== Metabolite changes between 7 and 14 days after flowering in developing grains of japonica rice cv. Nongken 58, negative-ion LC-MS ==

Developing grains of the japonica rice cultivar Nongken 58 were sampled from a field planting at 7 and 14 days after flowering, as the endosperm moves into rapid reserve accumulation. Freeze-dried grain was extracted with methanol at equal dry mass and analysed by reverse-phase UHPLC-QTOF mass spectrometry in negative ion mode.

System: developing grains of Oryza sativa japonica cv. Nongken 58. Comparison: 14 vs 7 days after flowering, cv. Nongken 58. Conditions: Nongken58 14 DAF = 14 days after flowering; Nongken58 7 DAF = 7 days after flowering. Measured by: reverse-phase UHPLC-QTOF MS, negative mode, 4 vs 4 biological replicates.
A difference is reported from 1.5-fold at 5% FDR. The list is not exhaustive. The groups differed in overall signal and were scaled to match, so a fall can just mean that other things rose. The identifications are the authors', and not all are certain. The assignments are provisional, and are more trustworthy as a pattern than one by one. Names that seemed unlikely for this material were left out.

Of 61 compounds tested, 1 was higher and 15 lower in “Nongken58 14 DAF” than in “Nongken58 7 DAF”.

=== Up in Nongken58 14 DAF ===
Tricin 7-neohesperidoside: 15-fold.

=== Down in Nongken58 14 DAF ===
9-HOTrE: 4.2-fold; Aspartic acid: 3.2-fold; Quinic acid: 2.8-fold; 13-HODE or 9-HODE: 2.6-fold; 4-Hydroxycinnamic acid: 2.5-fold; Isoorientin C-hexoside C-hexoside: 2.5-fold; Ferulic acid: 2.5-fold; Glucose 6-phosphate: 2.4-fold; Isoscoparin 2''-O-glucoside: 2.3-fold; Malic acid: 2.1-fold; Tyrosine: 1.9-fold; 3-O-Feruloylquinic acid: 1.8-fold; Gentisic acid: 1.8-fold; 9-HOTrE (tentative): 1.7-fold; Isovitexin: 1.6-fold.

Tricin 7-neohesperidoside stands out, rising about 15-fold by 14 days. Most other changes are decreases, in oxidised fatty acids (HOTrE and HODE), aspartate, quinic acid, free hydroxycinnamates and C-glycosyl flavones such as isoorientin and isoscoparin glycosides. Part of the general decline may reflect dilution by accumulating starch.